## Primary metabolites detected in leaf surface washes of Arabidopsis thaliana

Four-week-old Arabidopsis thaliana plants were sprayed with a magnesium chloride mock solution or with one of two bacteria. One was the plant pathogen Pseudomonas syringae pv. tomato DC3000; the other was Salmonella enterica Typhimurium 14028s, a human pathogen that can colonize leaves and enter them through stomata. At 4 and 12 h after spraying, detached leaves with sealed petioles were washed in buffer, and the washes were filtered to remove bacteria. The washes were then profiled for primary metabolites by gas chromatography–time-of-flight mass spectrometry.

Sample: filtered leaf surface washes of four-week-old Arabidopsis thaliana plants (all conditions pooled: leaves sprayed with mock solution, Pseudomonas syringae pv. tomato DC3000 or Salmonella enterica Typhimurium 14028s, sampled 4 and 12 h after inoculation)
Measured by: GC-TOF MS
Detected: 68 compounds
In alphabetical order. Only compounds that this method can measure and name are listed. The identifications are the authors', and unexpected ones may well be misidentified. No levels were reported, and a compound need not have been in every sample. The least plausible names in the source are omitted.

2-Oxoglutaric acid
4-Hydroxybenzoic acid
Aconitic acid
Adenine
Adenosine
Alanine
AMP
Asparagine
Aspartic acid
Azelaic acid
beta-Alanine
Citric acid
Ethanolamine
Fructose
Fructose 6-phosphate
Fumaric acid
GABA
Galactinol
Galactose
Glucose
Glucose 6-phosphate
Glutamic acid
Glutamine
Glyceric acid
Glycerol 3-phosphate
Glycine
Glycolic acid
Guanine
Guanosine
Hypoxanthine
Inosine
Isocitric acid
Isoleucine
Lactic acid
Leucine
Lysine
Malic acid
Methionine
myo-Inositol
Nicotinic acid
Ornithine
Oxalic acid
Phenylalanine
Phosphoenolpyruvic acid
Phosphoethanolamine
Pipecolic acid
Proline
Pseudouridine
Putrescine
Pyroglutamic acid
Raffinose
Ribose
Ribose 5-phosphate
Salicylic acid
Shikimic acid
Sinapic acid
Spermidine
Succinic acid
Sucrose
Threonic acid
Threonine
Trehalose
Tryptophan
Tyrosine
Uracil
Uridine
Valine
Xylose

The compounds span sugars such as sucrose, glucose, fructose, raffinose and trehalose, amino acids including tryptophan, tricarboxylic acid cycle intermediates, nucleobases and nucleosides, and polyamines. Salicylic acid and pipecolic acid, both tied to plant defence signalling, were also detected. Phosphorylated intermediates such as glucose 6-phosphate and phosphoenolpyruvic acid are normally intracellular, so part of the wash may come from leakage of damaged cells, and the list pools mock and bacteria-treated leaves.